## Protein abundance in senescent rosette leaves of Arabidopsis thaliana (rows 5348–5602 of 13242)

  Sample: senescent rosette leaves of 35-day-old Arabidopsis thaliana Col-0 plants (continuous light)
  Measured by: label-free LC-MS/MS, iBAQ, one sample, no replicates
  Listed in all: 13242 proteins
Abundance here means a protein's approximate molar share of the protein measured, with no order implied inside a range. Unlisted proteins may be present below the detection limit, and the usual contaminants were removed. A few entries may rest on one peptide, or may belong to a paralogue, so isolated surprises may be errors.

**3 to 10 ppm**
  AAH – Allantoate deiminase
  ABA4 – Protein ABA DEFICIENT 4, chloroplastic
  ABCG11 – ABC transporter G family member 11
  ACR3 – ACT domain-containing protein ACR3
  ACS12 – Probable aminotransferase ACS12
  ACX1.2 – Putative peroxisomal acyl-coenzyme A oxidase 1.2
  AE7 – Protein AE7
  AGD14 – Probable ADP-ribosylation factor GTPase-activating protein AGD14
  AGM1 – Arabinogalactan O-methyltransferase 1
  AHP3 – Histidine-containing phosphotransfer protein 3
  ANL2 – Homeobox-leucine zipper protein ANTHOCYANINLESS 2
  AOX4 – Ubiquinol oxidase 4, chloroplastic/chromoplastic
  APS3 – ATP-sulfurylase 3, chloroplastic
  APUM2 – Pumilio homolog 2
  ARASP – Membrane metalloprotease ARASP, chloroplastic
  ARC6 – Protein ACCUMULATION AND REPLICATION OF CHLOROPLASTS 6, chloroplastic
  ARO4
  At1g02270 – Uncharacterized calcium-binding protein At1g02270
  AT1G07030
  At1g07970 – Cytochrome B561, amino-terminal protein
  At1g11905 – Endoplasmic reticulum transmembrane protein
  At1g12850 – At1g12850/F13K23_8
  At1g13360 – Uncharacterized protein
  At1g14340 – (thale cress) hypothetical protein
  At1g15200 – Pinin/SDK/MemA protein domain-containing protein
  At1g16210 – Coiled-coil domain-containing protein
  At1g17330 – HD/PDEase domain-containing protein
  At1g19430 – Probable methyltransferase PMT28
  At1g24000 – Uncharacterized protein At1g24000
  At1g26300 – BSD domain-containing protein
  At1g27290 – AT1G27290 protein
  At1g29030 – Apoptosis inhibitory protein 5 (API5)
  At1g36730 – Probable eukaryotic translation initiation factor 5-1
  At1g43860 – At1g43860
  At1g43900 – Probable protein phosphatase 2C 11
  At1g49975 – AT1G49975 protein
  At1g52320 – Kinesin-like protein
  At1g52590 – DCC family protein At1g52590, chloroplastic
  At1g53710 – Calcineurin-like metallo-phosphoesterase superfamily protein
  At1g54500 – At1g54500/F20D21_31
  At1g59520 – (thale cress) hypothetical protein
  At1g64355 – 1-acyl-sn-glycerol-3-phosphate acyltransferase
  At1g64880 – S5 DRBM domain-containing protein
  At1g65670 – Cytochrome P450
  At1g66100 – Probable thionin-2.4
  At1g68730 – DNL-type domain-containing protein
  At1g71240 – Chromosome-partitioning protein, putative (DUF639)
  At1g72690 – At1g72690
  At1g73240 – Nucleoporin protein Ndc1-Nup protein
  At2g03140 – Alpha/beta-Hydrolases superfamily protein
  At2g04410 – RPM1-interacting protein 4 (RIN4) family protein
  At2g20050/At2g20040 – Protein phosphatase 2C and cyclic nucleotide-binding/kinase domain-containing protein
  At2g23930 – Probable small nuclear ribonucleoprotein G
  At2g24310 – TPRXL
  At2g25730 – Zinc finger FYVE domain protein
  At2g37400 – Uncharacterized protein
  At2g38840 – Putative guanylate binding protein
  At2g39725 – (thale cress) hypothetical protein
  At2g39750 – Probable methyltransferase PMT11
  At2g46100 – (thale cress) hypothetical protein
  At2g46320 – Mitochondrial substrate carrier family protein
  At3g02710 – ARM repeat superfamily protein
  At3g03320 – ASCH domain-containing protein
  At3g07810 – Putative RNA-binding protein
  At3g13410 – 2-C-methyl-D-erythritol 4-phosphate cytidylyltransferase
  At3g15980 – Coatomer subunit beta'-3
  At3g19120 – AT3g19120/MVI11_3
  At3g22980 – Elongation factor-like 1
  At3g27610 – At3g27610
  At3g28580 – AAA-ATPase At3g28580
  At3g33530 – Transducin family protein / WD-40 repeat family protein
  At3g47610 – (thale cress) hypothetical protein
  AT3G48720
  At3g51470 – Probable protein phosphatase 2C 47
  AT3G54150
  At3g57320 – Threonine-tRNA ligase 2
  At3g57340 – J domain-containing protein
  At3g60510 – 3-hydroxyisobutyryl-CoA hydrolase-like protein 1, mitochondrial
  At3g62450 – (thale cress) hypothetical protein
  At3g62920 – (thale cress) hypothetical protein
  At4g02725 – At4g02725
  At4g11175 – Translation initiation factor IF-1, chloroplastic
  At4g15520 – tRNA/rRNA methyltransferase SpoU type domain-containing protein
  At4g16710 – (thale cress) hypothetical protein
  AT4G17140
  At4g18905 – Transducin/WD40 repeat-like superfamily protein
  At4g24760 – Alpha/beta-Hydrolases superfamily protein
  At4g25180 – At4g25180
  At4g26160 – Thioredoxin-like 2-1, chloroplastic
  At4g27680 – 26S proteasome regulatory particle chain RPT6-like protein
  AT4G29520
  At4g33490 – Eukaryotic aspartyl protease family protein
  At4g35750 – AT4G35750 protein
  At4g36010 – Pathogenesis-related thaumatin superfamily protein
  AT4G36420
  At4g36960 – RRM domain-containing protein
  At4g38640 – Choline transporter-like protein
  At5g01460 – LIMR family protein At5g01460
  At5g02740 – Uncharacterized protein At5g02740
  At5g05710 – PH domain-containing protein
  At5g06120 – ARM repeat superfamily protein
  At5g11960 – Probable magnesium transporter NIPA9
  At5g12190 – Splicing factor 3B subunit 6-like protein
  At5g14720 – Uncharacterized protein At5g14720
  At5g15810 – tRNA (guanine(26)-N(2))-dimethyltransferase 1
  At5g16810 – Protein kinase domain-containing protein
  At5g19590 – (thale cress) hypothetical protein
  At5g27670 – Probable histone H2A.5
  At5g35200 – Putative clathrin assembly protein At5g35200
  AT5G35430
  At5g38890 – At5g38890
  At5g39080 – Uncharacterized protein
  At5g43580 – Uncharacterized protein At5g43580
  At5g52070 – Agenet domain-containing protein
  At5g53180 – Polypyrimidine tract-binding protein homolog 2
  At5g58190 – YTH domain-containing family protein
  At5g58200 – Phosphoesterase
  At5g58410 – E3 ubiquitin-protein ligase listerin
  At5g59140 – Elongin-C
  AT5G62360
  At5g63440 – UPF0235 protein At5g63440
  At5g65910 – BSD domain-containing protein
  ATG8F – Autophagy-related protein 8f
  AXL1 – NEDD8-activating enzyme E1 regulatory subunit AXL
  BGLU11 – Beta-glucosidase 11
  BHP – Serine/threonine-protein kinase 12
  BZIP30 – bZIP transcription factor 30
  CAMTA6 – Calmodulin-binding transcription activator 6
  CCR4-2 – Carbon catabolite repressor protein 4 homolog 2
  CDC48D – Cell division control protein 48 homolog D
  CDC48E – Cell division control protein 48 homolog E
  CDKC-2 – Cyclin-dependent kinase C-2
  CHR11 – ISWI chromatin-remodeling complex ATPase CHR11
  CIPK23 – CBL-interacting serine/threonine-protein kinase 23
  CLC-A – Chloride channel protein CLC-a
  CPK13 – Calcium-dependent protein kinase 13
  CPK6 – Calcium-dependent protein kinase 6
  CSLD5 – Cellulose synthase-like protein D5
  CSN6B – COP9 signalosome complex subunit 6b
  CYP59 – Peptidyl-prolyl cis-trans isomerase CYP59
  CYP704A2
  CYP71B11 – Cytochrome P450 71B11
  CYP71B22 – Cytochrome P450 71B22
  DBR4 – Double-stranded RNA-binding protein 4
  DGAT3 – Diacylglycerol O-acyltransferase 3
  DPMS1 – Dolichol-phosphate mannosyltransferase subunit 1
  dVPE – Vacuolar-processing enzyme delta-isozyme
  ECT1 – YTH domain-containing protein ECT1
  EGY1 – Probable zinc metalloprotease EGY1, chloroplastic
  ELI5 – Phenylacetaldehyde synthase
  ELP4 – Elongator complex protein 4
  EML – Embryogenesis-like protein
  ESL1 – Sugar transporter ESL1
  EXA1 – Protein ESSENTIAL FOR POTEXVIRUS ACCUMULATION 1
  FDC1 – Ferredoxin C 1, chloroplastic
  FTRA1 – Ferredoxin-thioredoxin reductase subunit A1, chloroplastic
  FTSHI1 – Probable inactive ATP-dependent zinc metalloprotease FTSHI 1, chloroplastic
  GCD1 – Small ribosomal subunit protein mS75
  HCC2 – Protein SCO1 homolog 2, mitochondrial
  HMGB4 – High mobility group B protein 4
  HOS15 – WD40 repeat-containing protein HOS15
  HSP21.7 – 21.7 kDa class VI heat shock protein
  HY5 – Transcription factor HY5
  IGMT1 – Indole glucosinolate O-methyltransferase 1
  INVA – Alkaline/neutral invertase A, mitochondrial
  IREH1 – Probable serine/threonine protein kinase IREH1
  KTI1 – Kunitz trypsin inhibitor 1
  LCD – L-cysteine desulfhydrase
  LCY1 – Lycopene beta cyclase, chloroplastic
  LFR – Armadillo repeat-containing protein LFR
  LIL3.1 – Light-harvesting complex-like protein 3 isotype 1, chloroplastic
  LIP1 – Lipoyl synthase, mitochondrial
  LPXC5
  LYM3 – LysM domain-containing GPI-anchored protein 3
  MAA3 – Probable helicase MAGATAMA 3
  MED4 – Mediator of RNA polymerase II transcription subunit 4
  MEMB11 – Membrin-11
  MES14 – Putative methylesterase 14, chloroplastic
  MIP2 – MAG2-interacting protein 2
  MIP3 – Sec1 family domain-containing protein MIP3
  MLP31 – MLP-like protein 31
  MTPC4 – Metal tolerance protein C4
  NIP1-1 – Aquaporin NIP1-1
  NPF2.13 – Protein NRT1/ PTR FAMILY 2.13
  NSRA – Nuclear speckle RNA-binding protein A
  OCT6 – Organic cation/carnitine transporter 6
  OXA1L – Mitochondrial inner membrane protein OXA1-like
  PAL3 – Phenylalanine ammonia-lyase 3
  PAP27 – Probable inactive purple acid phosphatase 27
  PCR2 – Protein PLANT CADMIUM RESISTANCE 2
  PDF1B – Peptide deformylase 1B, chloroplastic/mitochondrial
  PER17 – Peroxidase 17
  PER44 – Peroxidase 44
  PER58 – Peroxidase 58
  PEX1 – Peroxisomal ATPase PEX1
  PME2 – Pectinesterase 2
  POT12 – Putative potassium transporter 12
  POT4 – Potassium transporter 4
  PPRD2 – Polyprenal reductase 2
  PRP40A – Pre-mRNA-processing protein 40A
  PSI3 – Protein PSK SIMULATOR 3
  PURU2 – Formyltetrahydrofolate deformylase 2, mitochondrial
  PXC1 – Leucine-rich repeat receptor-like protein kinase PXC1
  RABA4C – Ras-related protein RABA4c
  RABA5B – Ras-related protein RABA5b
  RBM25 – RNA-binding motif protein 25
  RGLG2 – E3 ubiquitin-protein ligase RGLG2
  RH14 – DEAD-box ATP-dependent RNA helicase 14
  RH24 – DEAD-box ATP-dependent RNA helicase 24
  ROSY1 – MD-2-related lipid-recognition protein ROSY1
  RPL18AD – Large ribosomal subunit protein eL20w
  rpl20 – Large ribosomal subunit protein bL20c
  rps12-A – Small ribosomal subunit protein uS12cz/uS12cy
  RS2Z33 – Serine/arginine-rich splicing factor RS2Z33
  RTNLB6 – Reticulon-like protein B6
  SAC1 – Phosphatidylinositol-3-phosphatase SAC1
  SAE1A – SUMO-activating enzyme subunit 1A
  SCE1 – SUMO-conjugating enzyme SCE1
  SCL33 – Serine/arginine-rich SC35-like splicing factor SCL33
  SDC – Serine decarboxylase
  SDHAF2 – Succinate dehydrogenase assembly factor 2, mitochondrial
  SEC23E – Protein transport protein SEC23 E
  sks10
  SMG7 – Nonsense-mediated mRNA decay factor SMG7
  SPPL3 – Signal peptide peptidase-like 3
  SQE6 – Squalene epoxidase 6
  SR30 – Serine/arginine-rich splicing factor SR30
  SRK2C – Serine/threonine-protein kinase SRK2C
  SRT2 – NAD-dependent protein deacylase SRT2
  SURF1 – Surfeit locus protein 1
  TAF15B – Transcription initiation factor TFIID subunit 15b
  THY-1 – Bifunctional dihydrofolate reductase-thymidylate synthase 1
  TIM22-4 – Mitochondrial import inner membrane translocase subunit TIM22-4
  TKPR2 – Tetraketide alpha-pyrone reductase 2
  TMN2 – Transmembrane 9 superfamily member 2
  TMN5 – Transmembrane 9 superfamily member 5
  TPR2
  TRM112B – Multifunctional methyltransferase subunit TRM112 homolog B
  TRM82
  TUBB7 – Tubulin beta-7 chain
  TUBB8 – Tubulin beta-8 chain
  TUN – UDP-glycosyltransferase TURAN
  UGT85A4 – UDP-glycosyltransferase 85A4
  UGT90A1 – UDP-glycosyltransferase 90A1
  UPF3 – Regulator of nonsense transcripts UPF3
  VIP6 – Protein CTR9 homolog
  VSR3 – Vacuolar-sorting receptor 3
  WAK3 – Wall-associated receptor kinase 3
  WAP – WPP domain-associated protein
  WIT1 – WPP domain-interacting tail-anchored protein 1
  XYN3 – Endo-1,4-beta-xylanase 3
  ycf2-A – Protein Ycf2
  YLMG1-1 – YlmG homolog protein 1-1, chloroplastic
  YSL1 – Metal-nicotianamine transporter YSL1
  Z-ISO – 15-cis-zeta-carotene isomerase, chloroplastic